# Metabolite changes in fresh-cut iceberg lettuce (Lactuca sativa) midribs of a slow-browning cultivar after 5 days at 7 °C

Midribs from a slow-browning iceberg lettuce cultivar were cut and sampled just after cutting and after 5 days of storage at 7 °C. Wounding induces phenylpropanoid metabolism in lettuce, producing caffeoyl esters that polyphenol oxidase can turn into brown pigments. Lettuce also contains bitter sesquiterpene lactones such as lactucopicrin. Metabolites were profiled by untargeted reversed-phase LC-MS in negative mode, with names assigned tentatively from accurate mass.

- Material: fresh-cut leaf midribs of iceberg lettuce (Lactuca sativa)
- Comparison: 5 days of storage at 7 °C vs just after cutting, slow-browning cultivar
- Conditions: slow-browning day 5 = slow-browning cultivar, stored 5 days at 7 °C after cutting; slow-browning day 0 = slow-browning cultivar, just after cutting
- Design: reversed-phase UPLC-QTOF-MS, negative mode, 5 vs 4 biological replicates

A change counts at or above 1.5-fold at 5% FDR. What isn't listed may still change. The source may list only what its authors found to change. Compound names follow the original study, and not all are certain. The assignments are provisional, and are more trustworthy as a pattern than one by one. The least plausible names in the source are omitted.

Of 13 compounds tested, 3 were higher and 4 lower in “slow-browning day 5” than in “slow-browning day 0”.

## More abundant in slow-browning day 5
- Dicaffeoylquinic acid: 19-fold, 5/5 agree, q=0.02
- Chlorogenic acid: 11-fold, 2/2 agree, q=0.03
- Chicoric acid: 9.5-fold, 5/5 agree, q=0.003

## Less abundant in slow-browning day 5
- Lactucopicrin 15-oxalate: 12-fold, 5/5 agree, q=0.0002
- Lactucopicrin: 5.7-fold, 5/5 agree, q=0.003
- Tyrosine: 5-fold, 5/5 agree, q=0.003
- Phenylalanine: 2.6-fold, 5/5 agree, q=0.02

Three caffeoyl esters, dicaffeoylquinic acid, chlorogenic acid and chicoric acid, increase roughly tenfold or more during storage. Lactucopicrin and its 15-oxalate decline, as do tyrosine and phenylalanine. Identifications are tentative and based on exact mass.